# PE O-18:0_22:5

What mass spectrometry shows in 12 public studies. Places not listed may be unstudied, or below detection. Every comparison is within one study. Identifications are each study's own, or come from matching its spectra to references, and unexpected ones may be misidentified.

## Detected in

- heart (Mus musculus) — 2 studies
- HCCLM3 cells (Homo sapiens) — 1 study
- LIM1215 cells (Homo sapiens) — 1 study
- OVCAR-8 cells (Homo sapiens) — 1 study
- 786-O cells (Homo sapiens) — 1 study
- SW1990 cells (Homo sapiens) — 1 study
- breast cancer cell lines (Homo sapiens) — 1 study
- skin (Mus musculus) — 1 study
- colon (Mus musculus) — 1 study
- C2C12 cells (Mus musculus) — 1 study
- kidney (Mus musculus) — 1 study
- skeletal muscle satellite cells (Ovis aries) — 1 study